**Lipids of whole uninfected Thitarodes xiaojinensis ghost moth larvae**

Fifth-instar larvae of the ghost moth Thitarodes xiaojinensis, reared on carrots in the laboratory, were ground whole and their lipids were extracted and measured by reverse-phase LC-MS in positive mode. These uninfected larvae serve as the baseline for larvae infected with Ophiocordyceps sinensis, the fungus that forms Chinese cordyceps by colonizing and eventually mummifying its caterpillar host.

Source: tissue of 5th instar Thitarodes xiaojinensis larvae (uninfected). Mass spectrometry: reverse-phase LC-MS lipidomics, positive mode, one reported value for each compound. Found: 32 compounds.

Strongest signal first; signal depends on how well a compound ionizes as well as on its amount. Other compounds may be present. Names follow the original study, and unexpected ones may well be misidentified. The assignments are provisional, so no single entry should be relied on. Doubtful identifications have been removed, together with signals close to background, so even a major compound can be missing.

- TG 16:0_18:1_18:2
- TG 18:1_18:2_18:3
- TG 16:0_18:2_18:3
- TG 18:1_18:1_18:2
- TG 18:0_18:1_18:1
- PC 18:2_18:2
- TG 16:0_18:0_18:1
- TG 16:1_16:1_18:1
- TG 18:2_18:3_18:3
- PE 18:2_18:2
- PE 16:0_18:3
- DG 18:2_18:3
- LPE 18:3
- PE 18:2_18:3
- TG 16:1_16:1_18:2
- LPC 18:3
- CAR 18:1
- TG 16:1_18:2_18:3
- DG 16:1_18:3
- PC 18:3_18:3
- CAR 18:2
- DG 18:3_18:3
- LPE 16:1
- PE 18:3_18:3
- CAR 18:0
- CAR 16:1
- CAR 14:0
- LPE 18:0
- MG 18:2
- CAR 16:0
- DG 16:0_18:1
- LPC 18:0

Triacylglycerols with 16:0, 18:1, 18:2 and 18:3 chains lead the list, in keeping with the large fat body of a whole caterpillar. The most abundant membrane lipids are phosphatidylcholines and phosphatidylethanolamines carrying polyunsaturated 18-carbon chains, well above the acylcarnitines and lysophospholipids.